# Triacylglycerol species in whole adult wild-type Caenorhabditis elegans (N2) given vehicle

Wild-type N2 nematodes were kept on vehicle alone from day four to day six of age, as untreated controls in a study of lifespan-extending drugs such as rapamycin, rifampicin, psora-4 and allantoin. Whole worms were homogenized, extracted with chloroform–methanol, and triacylglycerol species were measured by targeted LC-MS/MS against a spiked deuterated TAG standard. Species are given as sum compositions (total carbons : total double bonds), so different acyl-chain combinations with the same totals are not distinguished.

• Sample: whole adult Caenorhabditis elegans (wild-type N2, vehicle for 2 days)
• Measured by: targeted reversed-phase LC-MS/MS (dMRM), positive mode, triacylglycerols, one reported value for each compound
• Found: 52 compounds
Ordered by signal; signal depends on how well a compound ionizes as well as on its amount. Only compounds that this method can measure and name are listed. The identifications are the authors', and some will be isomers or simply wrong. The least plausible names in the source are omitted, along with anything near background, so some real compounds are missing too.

TG 53:3; TG 52:3; TG 51:3; TG 49:2; TG 54:3; TG 55:3; TG 56:3; TG 51:2; TG 50:3; TG 57:3; TG 50:2; TG 53:4; TG 52:4; TG 55:2; TG 48:2; TG 50:1.
TG 49:3; TG 55:4; TG 56:4; TG 48:3; TG 47:1; TG 53:5; TG 54:5; TG 55:7; TG 54:6; TG 58:2; TG 56:2; TG 58:3; TG 47:2; TG 57:2; TG 57:4; TG 55:5.
TG 56:8; TG 56:5; TG 56:6; TG 57:7; TG 50:4; TG 56:7; TG 55:8; TG 57:5; TG 53:6; TG 47:3; TG 57:6; TG 57:8; TG 55:1; TG 55:6; TG 52:6; TG 46:2.
TG 51:5; TG 53:7; TG 54:7; TG 56:1.

Odd-carbon totals such as TG 53:3, TG 51:3 and TG 49:2 rank alongside TG 52:3 and TG 54:3 among the most intense species. This fits C. elegans fatty acid composition, which includes branched odd-chain fatty acids made by the worm and cyclopropane fatty acids taken up from its E. coli diet; a cyclopropane ring has the same mass as a double bond, so it is counted as one unsaturation here. Species differ in ionization response and only one TAG standard was used, so the ranking reflects relative signal rather than exact amounts.